Plasma metabolites of C57BL/6 mice after one week of wheel running versus sedentary housing, negative-ion LC-MS

Mice ran in a wheel for one hour three times a day for a week, while sedentary controls stayed in their cages. Blood plasma was then profiled by untargeted reverse-phase LC-MS/MS in negative ion mode. Sustained exercise draws on stored fat, and the liver turns the released fatty acids into ketone bodies such as 3-hydroxybutyrate.

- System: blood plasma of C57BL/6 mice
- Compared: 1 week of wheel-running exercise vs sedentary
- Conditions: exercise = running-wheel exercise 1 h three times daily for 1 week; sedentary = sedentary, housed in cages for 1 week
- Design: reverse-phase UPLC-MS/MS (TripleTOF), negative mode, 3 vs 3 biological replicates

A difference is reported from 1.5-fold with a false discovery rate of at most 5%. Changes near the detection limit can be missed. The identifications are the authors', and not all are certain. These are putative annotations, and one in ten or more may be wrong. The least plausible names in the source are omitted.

Of 17 compounds tested, 6 were higher and none lower in “exercise” than in “sedentary”.

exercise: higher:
{"molecule": "3-Hydroxybutyric acid", "fold": "5.2-fold"}
{"molecule": "Myristic acid", "fold": "4.6-fold"}
{"molecule": "Docosahexaenoic acid", "fold": "3.3-fold"}
{"molecule": "Linoleic acid", "fold": "3.3-fold"}
{"molecule": "Palmitic acid", "fold": "2.4-fold"}
{"molecule": "Oleic acid", "fold": "2-fold"}

The ketone body 3-hydroxybutyrate and several free fatty acids (myristic, palmitic, oleic, linoleic and docosahexaenoic acid) are higher in the runners, which fits fat mobilization and hepatic ketogenesis. The timing of the blood draw relative to the last run and feeding state is not stated, and both can strongly affect circulating ketones and fatty acids.